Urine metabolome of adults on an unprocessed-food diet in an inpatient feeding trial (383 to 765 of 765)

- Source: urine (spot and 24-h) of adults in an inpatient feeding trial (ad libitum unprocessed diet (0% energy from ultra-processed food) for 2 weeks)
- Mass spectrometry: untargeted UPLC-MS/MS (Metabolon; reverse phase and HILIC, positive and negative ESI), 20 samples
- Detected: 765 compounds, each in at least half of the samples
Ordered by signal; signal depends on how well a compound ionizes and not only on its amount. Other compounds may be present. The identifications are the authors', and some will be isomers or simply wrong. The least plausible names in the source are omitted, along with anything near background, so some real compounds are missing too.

383. Hexanoylglycine
384. 21-Hydroxypregnenolone disulfate
385. Methylguanidine
386. CAR 8:0
387. Pyridoxal
388. 3-Hydroxyhippuric acid sulfate
389. Adenine
390. Pregnanediol 3-O-glucuronide
391. Glycocholenic acid sulfate (tentative)
392. 2-Butenoylglycine
393. Nonenedioic acid (tentative)
394. 3,5-Dihydroxyphenylpropionic acid  detected in 19 of 20
395. 4-Methylhexanoylglutamine
396. Phe-Hyp (tentative)
397. Pregnenetriol sulfate (tentative)  detected in 19 of 20
398. Oxindole
399. Nicotinamide
400. N-Acetylcadaverine
401. Dopamine
402. N-Acetylglucosaminylasparagine
403. Androstenediol monosulfate
404. 2-Methylguanosine
405. 2-Oxoadipic acid
406. 1-Carboxyethylvaline
407. cis-Urocanic acid
408. Dihydrothymine
409. Sulforaphane-N-acetyl-cysteine  detected in 19 of 20
410. Vanillic alcohol sulfate
411. Epiandrosterone sulfate
412. Phenyl glucuronide
413. 4-Acetylcatechol sulfate
414. N-Acetyl-S-(3-hydroxypropyl)cysteine
415. 11-Ketoetiocholanolone glucuronide
416. Homoarginine
417. 1,5-Anhydroglucitol
418. Benzoic acid  detected in 19 of 20
419. 4-Acetylphenol sulfate
420. 5-Hydroxymethyl-2-furoylcarnitine (tentative)
421. CAR 6:0;OH
422. Caffeic acid sulfate
423. Dimethylmalonic acid
424. Indoleacetylcarnitine (tentative)  detected in 19 of 20
425. N-Acetylaspartylglutamic acid
426. N-Acetylleucine
427. Lactose
428. Cysteinylglycine disulfide (tentative)
429. S-Methylmethionine
430. S-Adenosylmethionine
431. 3,4-Dihydroxyphenylacetic acid
432. Xanthosine
433. gamma-CEHC glucuronide (tentative)
434. Dihydroferulic acid sulfate
435. Pantoic acid
436. Thioproline
437. Carbamoylaspartic acid
438. 5-Hydroxyhexanoic acid  detected in 19 of 20
439. 4'-Hydroxypropiophenone sulfate
440. cAMP
441. 1-Methyluric acid
442. N-Acetyl-3-methylhistidine (tentative)
443. Xanthurenic acid
444. CAR 10:0;OH
445. 3-Hydroxypropionic acid  detected in 19 of 20
446. Tyramine O-sulfate
447. 3-Methyl-2-oxobutanoic acid
448. Glycerophosphoglycerol
449. 3-Hydroxyhexanoic acid
450. N-Acetyl-1-methylhistidine (tentative)
451. Aspartic acid
452. Phosphoethanolamine
453. N-Acetylalanine
454. Glycerophosphoethanolamine
455. N2,N6-Diacetyllysine
456. CAR 10:0
457. Phenyllactic acid
458. Methylsuccinoylcarnitine
459. N6-Carbamoylthreonyladenosine
460. Cyclo(His-Pro)
461. 8-Methoxykynurenic acid
462. 2-Oxoarginine (tentative)
463. beta-Hydroxyisovalerylglycine
464. 4-Hydroxybenzoic acid
465. Ile-Hyp (tentative)
466. CAR 8:0;DC
467. N-Formylanthranilic acid
468. Phenylacetylhistidine
469. trans-Aconitic acid
470. N-Acetylcysteine
471. Glycochenodeoxycholic acid 3-sulfate
472. N-Methylglutamic acid
473. Phenylacetylserine
474. Phenylacetylthreonine
475. Citramalic acid
476. 3-Hydroxy-2-methylpyridine sulfate
477. Saccharin
478. Acetylglycine
479. 17alpha-Hydroxypregnanolone glucuronide
480. Succinylglutamine
481. Isovalerylglutamine
482. 11beta-Hydroxyetiocholanolone glucuronide (tentative)
483. 3-(3-Hydroxyphenyl)propanoic acid  detected in 19 of 20
484. 4-Ethylcatechol sulfate
485. Tryptamine
486. S-Methylcysteine
487. Phenylacetylmethionine
488. Dehydroandrosterone glucuronide
489. 4-Vinylphenol sulfate
490. gamma-Glu-Gly
491. Urolithin A  detected in 15 of 20
492. 1-Methylxanthine
493. Dihydrouracil
494. Saccharopine  detected in 19 of 20
495. 3-(3-Amino-3-carboxypropyl)uridine (tentative)
496. Cys-Gly
497. Phloroglucinol sulfate
498. Succinyladenosine
499. 2-Oxo-1-pyrrolidinepropionic acid
500. Pyrogallol  detected in 18 of 20
501. 3'-Sialyllactose
502. Benzoylcarnitine (tentative)
503. Phenylacetyltaurine
504. Nicotinamide N-oxide  detected in 19 of 20
505. 1-Carboxyethylleucine
506. 3-Methyl-2-oxovaleric acid  detected in 18 of 20
507. Taurolithocholic acid 3-sulfate
508. Sebacic acid
509. Sucrose
510. 3-Hydroxyphenylacetic acid sulfate
511. 4-Hydroxymandelic acid
512. Phenylacetylalanine
513. S-(2-Carboxyethyl)mercapturic acid
514. CAR 6:0
515. 2-Methylcitric acid
516. 1-Methylhistamine
517. Pterin
518. Tartronic acid  detected in 19 of 20
519. Nicotinamide riboside
520. Dihydroferulic acid
521. N-Acetyltyrosine
522. 1-Carboxyethylisoleucine
523. m-Coumaric acid sulfate
524. Gentisic acid 5-glucoside
525. Glycomuricholic acid (tentative)
526. Cystine
527. Deoxycholic acid 12-sulfate (tentative)  detected in 19 of 20
528. 2-Octenoylglycine
529. 5-Hydroxyindole sulfate
530. Isocaproylglycine
531. Mandelic acid  detected in 17 of 20
532. Ethyl maltol sulfate
533. Sulforaphane-cysteine  detected in 15 of 20
534. 3-Methoxytyramine sulfate
535. 3-Hydroxyoctanoylglycine
536. 2,4,6-Trihydroxybenzoic acid
537. Phenylacetylvaline
538. N-Formylmethionine
539. Inosine
540. 7,8-Dihydroneopterin  detected in 19 of 20
541. 5-Hydroxyindole glucuronide
542. Cytidine
543. Glucaric acid  detected in 19 of 20
544. Mannose
545. 3-Hydroxy-2-oxindole
546. 1-Carboxyethyltyrosine
547. 1-Carboxyethylphenylalanine
548. 3-Phosphoglyceric acid
549. epsilon-(gamma-Glutamyl)lysine
550. Uridine
551. Vanillactic acid
552. Sarcosine  detected in 17 of 20
553. N-Acetylphenylalanine
554. Biopterin
555. Riboflavin
556. Chiro-inositol  detected in 17 of 20
557. N-Acetylglucosaminitol
558. Glycerophosphoserine (tentative)
559. Neopterin
560. 1-Methylhydantoin
561. Epiandrosterone glucuronide
562. Abscisic acid  detected in 19 of 20
563. Thiamine  detected in 18 of 20
564. Enterolactone sulfate  detected in 18 of 20
565. 4-Ethylphenyl sulfate
566. CMPF
567. Ethyl beta-D-glucopyranoside  detected in 17 of 20
568. Levulinic acid
569. Tricarballylic acid  detected in 18 of 20
570. Urobilin  detected in 13 of 20
571. 3-Hydroxydodecanedioic acid (tentative)
572. gamma-Glu-His
573. Anthranilic acid
574. 6'-Sialyl-N-acetyllactosamine
575. 4-Hydroxyglutamic acid  detected in 19 of 20
576. 3-Hydroxykynurenine
577. Indole-3-carboxaldehyde
578. S-Allylcysteine  detected in 19 of 20
579. Cyclo(Gly-Pro)
580. Vanillic acid
581. gamma-Glu-Leu
582. Dimethyl sulfone  detected in 19 of 20
583. m-Tyramine sulfate
584. Pyruvic acid
585. Homocitric acid
586. 4-Vinylcatechol sulfate
587. 4-Acetamidobenzoic acid  detected in 12 of 20
588. Ketoleucine  detected in 16 of 20
589. 3alpha,21-Dihydroxy-5beta-pregnane-11,20-dione 21-glucuronide
590. Indoxyl glucuronide
591. Cytosine
592. Catechol glucuronide
593. Serotonin
594. gamma-CEHC sulfate
595. N-Acetylpyrraline
596. Carboxyethyl-GABA
597. Tetrahydrocorticosterone glucuronide
598. CAR 3:0;DC
599. Methionine
600. Methylurea
601. Taurocholenate sulfate (tentative)
602. Taurodeoxycholic acid 3-sulfate  detected in 19 of 20
603. 2-Pentenoylglycine
604. gamma-Glu-Phe
605. N5-Acetylornithine
606. 7-Hydroxyoctanoic acid  detected in 19 of 20
607. Salicyluric acid
608. 3-Hydroxyisonicotinic acid  detected in 17 of 20
609. Isoputreanine
610. N-Carbamoylalanine
611. Cortisol 21-sulfate
612. Cyclo(Pro-Hyp) (tentative)
613. Isocaproylglutamine
614. Thymine
615. N-Carbamoylvaline
616. 3-Methoxytyramine
617. 5alpha-Pregnane-3beta,20alpha-diol disulfate
618. 5-Hydroxy-2-methylpyridine sulfate  detected in 19 of 20
619. 4-Hydroxyphenylacetylglycine
620. 2,3-Dimethylsuccinic acid  detected in 18 of 20
621. N-Carbamoylsarcosine  detected in 14 of 20
622. Syringol sulfate
623. Orcinol sulfate
624. 7-Hydroxyindole sulfate
625. N-Acetylmethionine sulfoxide  detected in 19 of 20
626. 5alpha-Androstane-3beta,17beta-diol disulfate
627. N-Acetyltryptophan
628. Naringenin 7-O-glucuronide
629. 3,5-Dihydroxybenzoic acid  detected in 19 of 20
630. Glycerol  detected in 19 of 20
631. Acetaminophen sulfate
632. Carboxymethylarginine
633. p-Coumaric acid sulfate
634. 2,3-Dihydroxypyridine
635. Glycochenodeoxycholic acid glucuronide
636. alpha-CEHC sulfate
637. 4-Hydroxyphenylpyruvic acid  detected in 18 of 20
638. Phe-Gly
639. 3'-Sialyl-N-acetyllactosamine
640. Homocarnosine  detected in 18 of 20
641. N-Succinylleucine
642. Salicyluric acid glucuronide (tentative)
643. 4-Vinylguaiacol glucuronide  detected in 19 of 20
644. Hercynine (tentative)  detected in 17 of 20
645. Dimethylethanolamine
646. CAR 4:1
647. 1,2,3-Butanetriol  detected in 19 of 20
648. 2'-O-Methyluridine
649. Vanillic acid glucuronide  detected in 18 of 20
650. alpha-CEHC glucuronide (tentative)
651. 3-Acetylphenol sulfate
652. N-Acetylmethionine
653. 1-Pyrroline-5-carboxylic acid  detected in 19 of 20
654. Pyrraline
655. 4-Methylhexanoylglycine
656. N-Octanoylglutamine
657. 3-Methyluridine
658. Phenylpropionylglycine  detected in 16 of 20
659. Xanthopterin
660. o-Tyrosine
661. alpha-CMBHC glucuronide  detected in 19 of 20
662. Cortisone
663. 2-Furoylcarnitine  detected in 18 of 20
664. Dihydrobiopterin
665. Maltose  detected in 10 of 20
666. 3-Indoleglyoxylic acid
667. Glycerophosphoinositol (tentative)
668. 2-Oxobutanoic acid  detected in 12 of 20
669. 4-Vinylguaiacol sulfate
670. 2-Hydroxyacetaminophen sulfate (tentative)
671. 2-Hydroxy-4-(methylthio)butanoic acid  detected in 15 of 20
672. S-Adenosylhomocysteine
673. Syringic acid  detected in 16 of 20
674. CAR 14:1 (tentative)
675. Propionylglycine  detected in 15 of 20
676. Pyridoxamine
677. Feruloylquinic acid  detected in 15 of 20
678. Nicotinic acid riboside  detected in 13 of 20
679. delta-CEHC glucuronide  detected in 16 of 20
680. N-Succinylisoleucine
681. Hexanoyltaurine
682. CAR 12:0
683. Isoxanthopterin  detected in 19 of 20
684. Spermidine
685. 3-Hydroxyacetophenone  detected in 13 of 20
686. o-Cresol sulfate
687. 3-Methoxytyrosine
688. 2-Methoxyhydroquinone glucuronide  detected in 19 of 20
689. Glycocholic acid glucuronide  detected in 18 of 20
690. N1,N12-Diacetylspermine  detected in 18 of 20
691. 11beta-Hydroxyandrosterone sulfate
692. gamma-Glu-Tyr  detected in 13 of 20
693. 1-Carboxyethylhistidine
694. Guanidinoethyl sulfonate  detected in 16 of 20
695. Glycocholic acid
696. cGMP
697. Ferulic acid  detected in 19 of 20
698. Desaminotyrosine
699. Tetrahydrocortisol sulfate  detected in 19 of 20
700. Dehydroepiandrosterone glucuronide
701. Dihydroorotic acid  detected in 15 of 20
702. 3-Hydroxyhexanoylcarnitine  detected in 15 of 20
703. N-Formylkynurenine
704. Quinoline-4-carboxylic acid
705. Propyl 4-hydroxybenzoate sulfate  detected in 14 of 20
706. Phenethylamine  detected in 13 of 20
707. Theanine  detected in 13 of 20
708. Acetylhydroquinone sulfate  detected in 18 of 20
709. Phenylacetyl-beta-alanine
710. 3-Methylcatechol sulfate  detected in 14 of 20
711. Taurochenodeoxycholic acid 3-sulfate  detected in 17 of 20
712. CAR 9:0;DiC  detected in 14 of 20
713. delta-CEHC  detected in 18 of 20
714. Deoxycholic acid glucuronide  detected in 17 of 20
715. N6-Methyladenosine
716. Cortisol 21-glucuronide
717. 6-Bromotryptophan
718. trans-4-Hydroxyproline  detected in 10 of 20
719. 5alpha-Androstane-3beta,17alpha-diol disulfate  detected in 14 of 20
720. Glycoursodeoxycholic acid sulfate  detected in 15 of 20
721. Phenylacetylcarnitine  detected in 13 of 20
722. Heptanoylglutamine  detected in 19 of 20
723. Pregnenediol sulfate (tentative)  detected in 15 of 20
724. 1,3-Dimethyluric acid  detected in 18 of 20
725. 2-Iminopiperidine  detected in 17 of 20
726. Isoeugenol sulfate  detected in 17 of 20
727. Tridecenedioic acid (tentative)  detected in 12 of 20
728. 1-Methylguanine  detected in 19 of 20
729. Capryloylglycine  detected in 16 of 20
730. PC 18:0_18:1  detected in 18 of 20
731. 11-Ketoetiocholanolone sulfate  detected in 17 of 20
732. Piperine  detected in 11 of 20
733. Glycodeoxycholic acid  detected in 15 of 20
734. Ursocholic acid  detected in 16 of 20
735. Glycohyocholic acid  detected in 17 of 20
736. Deoxyadenosine  detected in 14 of 20
737. Deoxyguanosine  detected in 19 of 20
738. Methyl vanillate sulfate  detected in 16 of 20
739. Cholic acid  detected in 16 of 20
740. Monobutyl phthalate glucuronide  detected in 14 of 20
741. Cortisol  detected in 16 of 20
742. gamma-CEHC  detected in 15 of 20
743. Phenylacetylleucine  detected in 17 of 20
744. Val-Leu  detected in 11 of 20
745. Guanosine  detected in 11 of 20
746. 12-Ketochenodeoxycholic acid  detected in 14 of 20
747. 3-(N-Acetylcystein-S-yl)acetaminophen  detected in 10 of 20
748. Lithocholic acid sulfate  detected in 13 of 20
749. Cholic acid glucuronide  detected in 12 of 20
750. N-Phenylacetylphenylalanine  detected in 15 of 20
751. 5-Methyluridine
752. 2,4-Dimethylphenol sulfate or 2,5-Dimethylphenol sulfate  detected in 19 of 20
753. gamma-Glu-Gln  detected in 11 of 20
754. 1-Methyl-beta-carboline-3-carboxylic acid  detected in 12 of 20
755. Indole-3-carboxylic acid  detected in 12 of 20
756. Monoethyl phthalate glucuronide  detected in 11 of 20
757. N-Acetylkynurenine  detected in 16 of 20
758. 2-Aminooctanoic acid  detected in 14 of 20
759. 4-Ethylguaiacol sulfate  detected in 14 of 20
760. Glycoursodeoxycholic acid  detected in 11 of 20
761. Deoxycholic acid  detected in 13 of 20
762. 5-Acetylamino-6-formylamino-3-methyluracil  detected in 10 of 20
763. Ethyl alpha-glucopyranoside  detected in 11 of 20
764. 6-Sulfatoxymelatonin  detected in 11 of 20
765. 5alpha-Pregnane-3beta,20alpha-diol monosulfate  detected in 11 of 20